**PA 16:0_18:2**

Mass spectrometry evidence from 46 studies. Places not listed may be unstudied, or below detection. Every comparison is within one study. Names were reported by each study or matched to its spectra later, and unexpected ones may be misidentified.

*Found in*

* liver (Mus musculus); 3 studies
* cultured cells (Candida albicans); 2 studies
* fruiting body (Auricularia heimuer); 1 study
* colostrum (Bos taurus); 1 study
* leaf (Camellia sinensis); 1 study
* seed (Camellia weiningensis); 1 study
* uterus (Capra hircus); 1 study
* seed (Coffea arabica); 1 study
* mycelium (Diaporthe nobilis with Bacillus velezensis); 1 study
* fruit (Fragaria × ananassa); 1 study
* mycelium (Fusarium oxysporum); 1 study
* lung (Gallus gallus); 1 study
* lung (Gallus gallus with Avian orthoavulavirus 1); 1 study
* liver (Homo sapiens); 1 study
* HL-60 cells (Homo sapiens); 1 study
* MDA-MB-231 cells (Homo sapiens); 1 study
* colorectal tumor (Homo sapiens); 1 study
* A549 cells (Homo sapiens); 1 study
* A549 cells (Homo sapiens with Alphainfluenzavirus influenzae); 1 study
* breast milk (Homo sapiens); 1 study
* H1975 cells (Homo sapiens); 1 study
* in vitro-differentiated adipocytes (Homo sapiens); 1 study
* cultured cells (Komagataella phaffii); 1 study
* seed (Medicago truncatula); 1 study
* sperm (Mus musculus); 1 study
* 4T1 tumor (Mus musculus); 1 study
* skin (Mus musculus); 1 study
* heart (Mus musculus); 1 study
* blood serum (Mus musculus); 1 study
* kidney (Mus musculus); 1 study
* bone marrow-derived megakaryocytes (Mus musculus); 1 study
* megakaryocytes (Mus musculus); 1 study
* leaf (Nicotiana tabacum); 1 study
* root (Paeonia lactiflora); 1 study
* leaf (Piper sarmentosum); 1 study
* flower (Piper sarmentosum); 1 study
* root (Piper sarmentosum); 1 study
* stem (Piper sarmentosum); 1 study
* fruiting body (Pleurotus geesteranus); 1 study
* blood serum (Rattus norvegicus); 1 study
* left ventricle (Rattus norvegicus); 1 study
* cardiomyocytes (Rattus norvegicus); 1 study
* shoot (Secale cereale); 1 study
* seed (Sorghum bicolor); 1 study
* liver (Sus scrofa); 1 study
* larva (Tenebrio molitor); 1 study
* seed (Vicia faba); 1 study
* berry (Vitis vinifera); 1 study

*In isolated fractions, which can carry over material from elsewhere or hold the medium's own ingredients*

* root, root exudate (Gardenia jasminoides); 1 study

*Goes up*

* FSG67 vs DMSO vehicle, both 7 days with thrombopoietin [megakaryocytes from bone marrow of C57BL/6J mice]: 7.7-fold (n=3)
* Triacsin C vs DMSO vehicle, both 7 days with thrombopoietin [megakaryocytes from bone marrow of C57BL/6J mice]: 5.2-fold (n=3)
* 45 vs 30 days after anthesis, grain cultivar QiDou No.2 [developing seeds of Vicia faba]: 3.1-fold (n=6)
* vegetable cultivar TongCanXian No.7 vs grain cultivar QiDou No.2, both at 30 days after anthesis [developing seeds of Vicia faba]: 2-fold (n=6)

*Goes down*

* day 7 vs day 1 of megakaryocyte differentiation [megakaryocytes differentiated in culture with thrombopoietin from bone marrow cells of C57BL/6J mice]: 1.7-fold (n=3)
* female vs male, both XY sex chromosomes [liver of mice]: 1.8-fold (n=11)
* day 7 thrombopoietin culture vs freshly isolated day 0 [megakaryocytes from bone marrow of C57BL/6J mice]: 3.1-fold (n=3)
* 45 vs 30 days after anthesis, vegetable cultivar TongCanXian No.7 [developing seeds of Vicia faba]: 1.8-fold (n=6)
* vegetable cultivar TongCanXian No.7 vs grain cultivar QiDou No.2, both at 45 days after anthesis [developing seeds of Vicia faba]: 2.9-fold (n=6)